## PA 16:0_16:0

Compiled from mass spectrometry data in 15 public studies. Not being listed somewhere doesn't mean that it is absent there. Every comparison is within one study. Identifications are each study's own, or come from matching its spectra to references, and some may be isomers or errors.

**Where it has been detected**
- seed (Camellia weiningensis)	1 study
- CHO-K1 GS cells (Cricetulus griseus)	1 study
- CHO-K1 cells (Cricetulus griseus)	1 study
- CHO-S cells (Cricetulus griseus)	1 study
- CHO DG44 cells (Cricetulus griseus)	1 study
- CHO-DXB11 cells (Cricetulus griseus)	1 study
- HCT116 cells (Homo sapiens)	1 study
- HCCLM3 cells (Homo sapiens)	1 study
- 786-O xenograft tumor (Homo sapiens with Mus musculus)	1 study
- HepG2 cells (Homo sapiens)	1 study
- PANC-1 cells (Homo sapiens)	1 study
- SW1990 cells (Homo sapiens)	1 study
- RAW264.7 cells (Mus musculus)	1 study
- bone marrow-derived megakaryocytes (Mus musculus)	1 study
- megakaryocytes (Mus musculus)	1 study
- cerebral cortex (Mus musculus)	1 study
- hippocampus (Mus musculus)	1 study
- cultured cells (Mycolicibacterium smegmatis)	1 study
- oocytes (Sus scrofa)	1 study
- IPEC-J2 cells (Sus scrofa)	1 study
- IPEC-J2 cells (Sus scrofa with Porcine epidemic diarrhea virus)	1 study
- IPEC-J2 cells (Sus scrofa with Rotavirus A)	1 study
- IPEC-J2 cells (Sus scrofa with Rotavirus A with Porcine epidemic diarrhea virus)	1 study

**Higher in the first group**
- human HepG2 hepatoma cells | palmitate (0.25 mM, 24 h) vs untreated | 52-fold (n=3)
- megakaryocytes from bone marrow of C57BL/6J mice | FSG67 vs DMSO vehicle, both 7 days with thrombopoietin | 6.4-fold (n=3)
- megakaryocytes from bone marrow of C57BL/6J mice | Triacsin C vs DMSO vehicle, both 7 days with thrombopoietin | 12-fold (n=3)

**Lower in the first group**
- human HCT116 colorectal cancer cells | ECI2 overexpression vs negative control vector | 2-fold (n=3)
- megakaryocytes from bone marrow of C57BL/6J mice | day 7 thrombopoietin culture vs freshly isolated day 0 | 2.3-fold (n=3)
- human SW1990 pancreatic cancer cells | JTC801 (3.5 µM, 12 h) vs untreated | 1.8-fold (n=6)
- donor T follicular helper cells sorted from spleens of mouse recipients 8 days after LCMV infection | Acaca deficiency vs control, day 8 after LCMV infection | 1.9-fold (n=4)